Metabolites in human fasting blood plasma by negative-mode reverse-phase LC-MS

Fasting blood plasma was collected repeatedly from adult volunteers over a 16-month program of data-driven health coaching with digital monitoring of activity and sleep. Plasma extracts were analysed by untargeted reverse-phase liquid chromatography–mass spectrometry in negative ionization mode, which favours acidic and sulfated compounds. Samples from all participants and time points are considered together here.

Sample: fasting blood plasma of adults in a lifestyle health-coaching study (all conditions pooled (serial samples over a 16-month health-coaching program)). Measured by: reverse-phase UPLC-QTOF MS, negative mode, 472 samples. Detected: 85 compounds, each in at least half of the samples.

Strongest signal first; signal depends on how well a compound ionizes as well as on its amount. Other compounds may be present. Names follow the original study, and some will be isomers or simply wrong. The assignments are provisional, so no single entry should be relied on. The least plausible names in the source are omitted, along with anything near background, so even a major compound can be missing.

1. CMPF
2. 4-Androsten-3alpha,17alpha-diol monosulfate
3. FA 22:6
4. 2-Hydroxypalmitic acid
5. 2-Hydroxybutyric acid
6. Hippuric acid
7. Allopregnanolone sulfate
8. Catechol sulfate
9. 2-Hydroxystearic acid
10. S1P
11. Arachidonic acid
12. Paraxanthine
13. Oleic acid
14. Linoleic acid
15. 16alpha-Hydroxy-DHEA 3-sulfate
16. Cinnamoylglycine
17. 1,3-Dimethyluric acid
18. 1-Methyluric acid
19. Levulinic acid; found in 365 of 472
20. Glycochenodeoxycholic acid
21. EPA
22. Sulfolithocholylglycine; found in 471 of 472
23. Pregnenolone sulfate
24. 1-Methylxanthine
25. Androsterone sulfate
26. Azelaic acid
27. Linolenic acid
28. FA 22:5
29. Glycodeoxycholic acid; found in 465 of 472
30. Palmitoleic acid
31. 5-Acetylamino-6-amino-3-methyluracil; found in 470 of 472
32. 7alpha-Hydroxy-3-oxo-4-cholestenoic acid
33. Palmitic acid
34. 3,7-Dihydroxy-5-cholestenoic acid
35. 2-Hydroxyisocaproic acid
36. Glycocholic acid
37. 2-Hydroxycaproic acid
38. 2-Hydroxydecanoic acid
39. 3-Hydroxydecanoic acid
40. Propionylglycine
41. Thymol sulfate
42. 3-Hydroxydodecanoic acid
43. Chenodeoxycholic acid
44. 2-Aminophenol sulfate; found in 468 of 472
45. Taurochenodeoxycholic acid; found in 466 of 472
46. Suberic acid
47. Hydroxytetradecanoic acid
48. 21-Hydroxypregnenolone monosulfate
49. 2-Hydroxyoctanoic acid
50. Hexadecanedioic acid
51. 3-Hydroxyhippuric acid
52. Pregnanediol 3-O-glucuronide
53. Quinic acid; found in 420 of 472
54. Salicylic acid
55. Tetradecanedioic acid
56. Octadecanedioic acid
57. Taurocholic acid
58. Sebacic acid
59. 3-Hydroxyoctanoic acid
60. 13-HODE
61. 9-HODE
62. Myristic acid
63. Glycoursodeoxycholic acid
64. Stearic acid
65. 2-Methylglutaric acid
66. Cholic acid
67. 3-Hydroxymyristic acid
68. Saccharin; found in 417 of 472
69. Dodecanedioic acid
70. Glycolithocholic acid
71. 5alpha-Androstan-3alpha,17beta-diol monosulfate; found in 471 of 472
72. Mead acid
73. Taurodeoxycholic acid; found in 363 of 472
74. N-Acetylvaline
75. 2-Hydroxyglutaric acid
76. Methylsuccinic acid
77. Eicosanedioic acid
78. Ethylmalonic acid
79. Stearidonic acid
80. Lauric acid
81. N-Acetylleucine
82. FA 20:1
83. Acetaminophen sulfate; found in 414 of 472
84. 2-Furoylglycine; found in 274 of 472
85. Dihydroferulic acid; found in 259 of 472

Sulfated steroids such as androstenediol monosulfate, allopregnanolone sulfate, pregnenolone sulfate and androsterone sulfate rank high, alongside free and hydroxylated fatty acids and glycine- and taurine-conjugated bile acids. Diet and gut microbes leave a clear mark: caffeine breakdown products (paraxanthine, methylxanthines, methyluric acids), hippuric acid, CMPF and catechol sulfate all appear. Ranks reflect ion intensity, which depends strongly on how readily each compound ionizes, so they are not a direct guide to concentration; drug-derived compounds such as acetaminophen sulfate reflect individual medication use. The samples are repeated collections from about 96 people over time, not independent individuals.